## TG 62:8

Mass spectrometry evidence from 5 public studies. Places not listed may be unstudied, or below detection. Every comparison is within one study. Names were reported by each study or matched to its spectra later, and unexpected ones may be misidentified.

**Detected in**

• blood plasma (Gadus morhua)	1 study
• esophageal squamous cell carcinoma cells (Homo sapiens)	1 study
• monocyte-derived macrophages (Homo sapiens with Mycobacterium tuberculosis)	1 study
• heart (Mus musculus)	1 study
• ocean water column (microbial community)	1 study

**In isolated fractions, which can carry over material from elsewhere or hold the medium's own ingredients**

• liver, microsomes (Gadus morhua)	1 study

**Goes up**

• heart of mice; Taz knockout vs wild type, both on control chow: 6.3x (n=6)